== Metabolites detected in mouse liver by positive-mode reverse-phase LC-MS across normal, high-fat and okara-supplemented diets ==

Male C57BL/6J mice were fed for eight weeks on a normal diet, a high-fat diet, or a high-fat diet containing 20% okara in its native or steam-exploded form. Okara is the fibre-rich residue of soybean processing. Steam explosion increases its soluble fibre fraction. Liver extracts were profiled by untargeted liquid chromatography–mass spectrometry in positive ion mode, and the page lists the compounds identified across all diets combined.

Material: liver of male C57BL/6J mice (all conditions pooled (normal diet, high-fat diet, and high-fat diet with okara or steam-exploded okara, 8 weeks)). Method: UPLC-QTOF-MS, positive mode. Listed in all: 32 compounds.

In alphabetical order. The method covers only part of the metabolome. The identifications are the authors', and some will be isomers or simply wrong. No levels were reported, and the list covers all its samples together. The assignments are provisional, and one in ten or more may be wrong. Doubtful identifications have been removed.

1-Methyladenosine
4'-Phosphopantothenic acid
5'-Methylthioadenosine
cAMP
CAR 4:0;OH
Creatinine
Cysteine-glutathione disulfide
Cytosine
gamma-Glu-Cys
gamma-Glu-Ile
GDP
Glutamic acid
Guanine
LPC 16:1
LPC 18:3
LPC 20:5
LPC 22:5
LPC 22:6
LPE 20:4
LPE 22:6
N-Acetylgalactosamine
N-Acetylglutamic acid
N-Acetylneuraminic acid
Nicotinic acid
Pantetheine 4'-phosphate
PC 14:0_18:2
PC 16:0_18:1
PC 16:0_22:4
Pipecolic acid
Proline
Sphinganine
Taurocholic acid

In positive mode the identifications include lysophosphatidylcholines with polyunsaturated chains such as 20:5, 22:5 and 22:6, and intact phosphatidylcholines. Intermediates of coenzyme A synthesis (4'-phosphopantothenate and pantetheine 4'-phosphate) and glutathione-related peptides such as gamma-Glu-Cys were also identified. Taurocholic acid, the main conjugated bile acid of mouse liver, was detected as well.